Metabolites detected in mouse cecal contents by positive-mode LC-MS

Cecal contents from control mice and from mice 24 or 96 hours after blast-induced traumatic brain injury were profiled by untargeted reversed-phase liquid chromatography–mass spectrometry in positive ion mode. The study asks how gut microbes and lipid signalling, in particular the arachidonic acid metabolite 20-HETE, relate to inflammation in the brain and anxiety-like behaviour after injury. Cecal contents mix diet residues, host secretions and shed cells, and the products of bacterial fermentation. This list combines the names reported across all groups.

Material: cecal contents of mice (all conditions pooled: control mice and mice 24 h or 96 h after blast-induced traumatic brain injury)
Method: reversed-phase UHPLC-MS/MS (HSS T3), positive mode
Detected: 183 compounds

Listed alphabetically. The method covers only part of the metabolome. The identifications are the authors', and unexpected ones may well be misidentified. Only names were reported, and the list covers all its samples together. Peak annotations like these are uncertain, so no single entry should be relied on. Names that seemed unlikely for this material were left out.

1-Methyladenine
1-Methylguanosine
1-Methylhistamine
1-Methylnicotinamide
3-Hydroxyisovalerylcarnitine
3-Methylhistidine
4-Imidazolone-5-propionic acid
4-Pyridoxic acid
5'-Methylthioadenosine
5-Aminopentanamide
5-Aminopentanoic acid
5-Hydroxyindoleacetic acid
9-HODE
Adenine
Adenosine
Ala-Arg
Ala-Leu
Ala-Pro
Ala-Trp
Ala-Val
Anserine
Arachidonic acid
Arginine
Asn-Phe
Asp-Leu
Betaine
Biliverdin
CAR 16:0
CAR 16:1
CAR 18:0
CAR 3:0
CAR 4:0
Carnitine
Cer 18:1;O2/16:0
Cholic acid
Choline
Citrulline
Creatine
Creatinine
Cytidine
Cytosine
Daidzein
dAMP
Deoxyadenosine
Deoxycarnitine
Deoxycholic acid
Deoxycytidine
Deoxyguanosine
Deoxyinosine
Equol
gamma-Glu-Leu
Genistein
Gln-Val
Glu-Phe
Glutamic acid
Glutamine
Gly-Ile
Glycitein
Guanosine
His-Leu
His-Lys
His-Pro
His-Thr
His-Val
Histamine
Histidine
i-Urobilin
Ile-Ala
Ile-Thr
Ile-Trp
Imidazolelactic acid
Indole-3-carboxaldehyde
Inosine
Kynurenine
Leu-Gly
Leu-Ile
Leu-Met
Leu-Ser
Leu-Tyr
Leu-Val
LPC 14:0
LPC 16:0
LPC 16:1
LPC 18:1
LPC 20:4
LPC 22:6
LPE 16:0
LPE 16:1
LPE 18:0
LPE 18:1
LPE 18:2
LPE 20:4
Lys-Asn
Lys-Asp
Lys-Leu
Lys-Pro
Lys-Thr
Lys-Tyr
Lys-Val
Lysine
Met-Arg
Met-Pro
Methionine
N-Acetylcadaverine
N-Acetylmuramic acid
N-Acetylneuraminic acid
N-Acetylputrescine
N1-Acetylspermidine
Nicotinamide
Nicotinic acid
Oleoyl ethanolamide
Ornithine
Palmitoleoyl ethanolamide
Pantothenic acid
PC 16:0_22:5
PC 18:0_18:2
PC 18:1_22:6
PE 16:0_20:4
PE P-18:1/20:4
Phe-Ala
Phe-Gly
Phe-Met
Phe-Pro
Phe-Ser
Phe-Thr
Phe-Val
Phenylalanine
Phosphocholine
Phytosphingosine
Pro-Arg
Pro-Gln
Pro-Gly
Pro-Hyp
Pro-Lys
Pro-Ser
Protoporphyrin IX
PS 16:0_18:2
Putrescine
Pyridoxamine
Pyridoxine
Pyroglutamic acid
Riboflavin
S-Adenosylmethionine
Saccharopine
Ser-Gly
Ser-Ile
Ser-Tyr
Ser-Val
Serotonin
SM 18:1;O2/16:0
Sphinganine
Sphingosine
Stachydrine
Stachyose
Stearoyl ethanolamide
Stigmasterol
Taurine
Taurochenodeoxycholic acid
Thiamine
Thr-Ile
Thr-Pro
Thr-Thr
Thr-Tyr
Thymidine
Trehalose
Trigonelline
Trimethylamine N-oxide
Trp-Ala
Trp-Ile
Trp-Pro
Tyr-Pro
Tyr-Val
Uridine
Urocanic acid
Val-Arg
Val-Lys
Val-Pro
Val-Ser
Val-Thr
Val-Tyr
Val-Val
Valine
Xanthine

A large share of the names are dipeptides, which fits protein breakdown by host and bacterial proteases in the lumen. Bacterial amine metabolism shows in putrescine, N-acetylputrescine, N-acetylcadaverine and N1-acetylspermidine, while soy isoflavones (daidzein, genistein, glycitein) and their bacterial product equol, together with stigmasterol, reflect the chow. No amounts are given, so the list shows detection only.